## Coumestrol

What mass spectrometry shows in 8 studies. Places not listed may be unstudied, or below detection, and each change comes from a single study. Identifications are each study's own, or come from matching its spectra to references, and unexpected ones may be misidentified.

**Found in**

root (Glycine max)  2 studies
root (Medicago sativa)  2 studies
feces (Bos taurus)  1 study
hypocotyl (Glycine max with Rhizoctonia solani)  1 study
fine root (Lotus corniculatus)  1 study
leaf (Medicago x varia)  1 study
fine root (Medicago x varia)  1 study
cecal content (Rattus norvegicus)  1 study

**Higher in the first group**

1 d rewatering after drought vs drought, cultivar WL168 [roots of alfalfa (Medicago sativa) seedlings]: 1.7x (n=6)
5 d rewatering after drought vs drought, cultivar WL168 [roots of alfalfa (Medicago sativa) seedlings]: 2.3x (n=6)

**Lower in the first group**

cv. Zhaodong vs cv. Blue Moon, September (20 °C soil) [roots of field-grown Medicago sativa (alfalfa) on saline-alkali soil]: 1.6x (n=4)
7 d drought vs well watered, cultivar WL168 [roots of alfalfa (Medicago sativa) seedlings]: 4x (n=6)